# Culture-medium metabolites of human End1/E6E7 endocervical cells exposed to live Gardnerella vaginalis versus unexposed cells

End1/E6E7 is an immortalized human endocervical epithelial cell line. The cells were exposed to live Gardnerella vaginalis, a bacterial vaginosis-associated anaerobe, for 24 hours, and their culture medium was compared with that of unexposed cells.

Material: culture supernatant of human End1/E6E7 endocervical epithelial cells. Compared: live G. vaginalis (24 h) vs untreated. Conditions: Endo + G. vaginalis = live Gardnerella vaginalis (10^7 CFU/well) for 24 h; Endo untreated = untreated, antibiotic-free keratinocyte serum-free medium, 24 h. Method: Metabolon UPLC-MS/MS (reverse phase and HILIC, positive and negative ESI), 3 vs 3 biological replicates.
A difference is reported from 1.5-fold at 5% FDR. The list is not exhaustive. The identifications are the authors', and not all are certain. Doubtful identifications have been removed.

Of 167 compounds compared, 16 were higher and 3 lower in “Endo + G. vaginalis” than in “Endo untreated”.

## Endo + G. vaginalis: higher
name,fold_change,replicates_agreeing
Cytidine,14×,3/3
2-Hydroxy-3-methylbutyric acid,7.8×,3/3
N-Lactoylleucine,3.6×,3/3
3'-AMP,3.5×,3/3
Glycerophosphoethanolamine,2.9×,3/3
Glycerophosphocholine,2.8×,3/3
N-Lactoylvaline,2.5×,3/3
Cysteine-glutathione disulfide,1.8×,3/3
Glycerophosphoglycerol,1.8×,3/3
Hypoxanthine,1.7×,3/3
N-Acetylaspartic acid,1.6×,3/3
Malic acid,1.6×,3/3
Ornithine,1.5×,3/3
N1-Acetylspermidine,1.5×,3/3

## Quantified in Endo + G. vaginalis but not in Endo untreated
molecule,replicates_detected
N-Acetylglutamic acid,3/3
2-Hydroxyisocaproic acid,3/3

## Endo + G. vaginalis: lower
metabolite,fold_change,replicates_agreeing
5'-Methylthioadenosine,3.9×,3/3
Deoxycytidine,2×,2/2
3-Hydroxyisobutyric acid,1.6×,3/3

Cytidine shows the largest increase, and glycerophospho-head groups (glycerophosphoethanolamine, glycerophosphocholine, glycerophosphoglycerol) also rise. These head groups come from membrane phospholipid breakdown. Ornithine and N1-acetylspermidine rise modestly while 5'-methylthioadenosine falls, which involves the polyamine pathway.